# Shoot metabolites of Lotus japonicus Gifu B-129 under gradual NaCl acclimation

Gifu B-129 is the reference accession of the model legume Lotus japonicus. Plants in soil received nutrient solution with NaCl increased from 50 to 100 to 150 mM in 4-day steps from day 8 after imbibition, and untreated plants served as controls. After 32 days of cultivation, whole shoots were collected and their polar metabolites profiled by GC-TOF-MS.

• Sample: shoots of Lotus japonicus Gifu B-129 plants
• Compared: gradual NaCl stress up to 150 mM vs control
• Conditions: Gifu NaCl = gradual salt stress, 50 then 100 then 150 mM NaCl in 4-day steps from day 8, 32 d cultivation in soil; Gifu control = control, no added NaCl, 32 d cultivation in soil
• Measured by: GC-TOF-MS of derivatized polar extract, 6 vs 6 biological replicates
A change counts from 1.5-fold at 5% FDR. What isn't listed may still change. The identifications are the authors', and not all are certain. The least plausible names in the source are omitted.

Of 44 compounds tested, 9 were higher and 13 lower in “Gifu NaCl” than in “Gifu control”.

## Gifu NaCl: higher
• Proline  200x, 6/6 agree, q=1e-10
• 4-O-Methyl-myo-inositol  3.3x, 6/6 agree, q=5e-05
• Serine  3.1x, 6/6 agree, q=0.001
• Glycerophosphoglycerol  2.6x, 6/6 agree, q=0.003
• Sucrose  2.4x, 6/6 agree, q=0.0002
• Trehalose  2.4x, 6/6 agree, q=0.0003
• Glyceric acid  2x, 6/6 agree, q=0.0006
• myo-Inositol  1.7x, 6/6 agree, q=0.001
• Threonine  1.7x, 6/6 agree, q=0.001

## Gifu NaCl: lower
• Aspartic acid  6.9x, 6/6 agree, q=0.0002
• Fumaric acid  3.3x, 6/6 agree, q=0.0004
• Lysine  3.1x, 3/3 agree, q=0.0005
• 4-Hydroxycinnamic acid  2.9x, 6/6 agree, q=0.003
• Glucose  2.8x, 6/6 agree, q=0.003
• Threonic acid  2.5x, 6/6 agree, q=5e-05
• beta-Alanine  2.4x, 6/6 agree, q=0.001
• cis-Aconitic acid  2x, 6/6 agree, q=0.04
• Erythronic acid  1.9x, 6/6 agree, q=0.0003
• 3-Hydroxy-3-methylglutaric acid  1.8x, 6/6 agree, q=0.0007
• Citric acid  1.7x, 6/6 agree, q=0.004
• Putrescine  1.7x, 6/6 agree, q=0.02
• Galactaric acid  1.6x, 6/6 agree, q=0.004

Proline shows by far the largest increase, consistent with its role as an osmolyte, and 4-O-methyl-myo-inositol (ononitol), a methylated inositol, also rises. Serine and glyceric acid increase. Aspartic acid, fumaric acid and lysine fall.